Title: Ser-Arg

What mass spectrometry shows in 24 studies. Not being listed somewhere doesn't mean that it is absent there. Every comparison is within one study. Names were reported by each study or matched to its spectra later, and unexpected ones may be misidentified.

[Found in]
- intestinal contents (Larimichthys crocea) — 2 studies
- liver (Bos grunniens) — 1 study
- semen (Capra hircus) — 1 study
- cultured cells (Chlorella) — 1 study
- hindgut (Cyprinus carpio) — 1 study
- hindgut (Cyprinus carpio with Aeromonas hydrophila) — 1 study
- intestinal contents (Cyprinus carpio) — 1 study
- liver (Eleutheronema tetradactylum) — 1 study
- cecal contents (Gallus gallus) — 1 study
- feces (Homo sapiens) — 1 study
- stomach (Homo sapiens) — 1 study
- diabetic foot ulcer (Homo sapiens with Staphylococcus aureus) — 1 study
- biliary organoids (Homo sapiens) — 1 study
- saliva (Homo sapiens) — 1 study
- colorectum (Homo sapiens) — 1 study
- MPC-5 cells (Mus musculus) — 1 study
- colon (Mus musculus) — 1 study
- longissimus dorsi muscle (Oryctolagus cuniculus) — 1 study
- rumen fluid (Ovis aries) — 1 study
- longissimus dorsi muscle (Ovis aries) — 1 study
- colon (Rattus norvegicus) — 1 study

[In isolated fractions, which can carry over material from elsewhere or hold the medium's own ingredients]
- cultured cells, culture medium (Enterococcus faecium) — 1 study
- cultured cells, culture medium (Streptomyces sp. HU2014) — 1 study

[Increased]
- LB broth culture supernatant for Sphingomonas paucimobilis; Sphingomonas paucimobilis-conditioned vs uninoculated LB medium: 2.3× (n=3)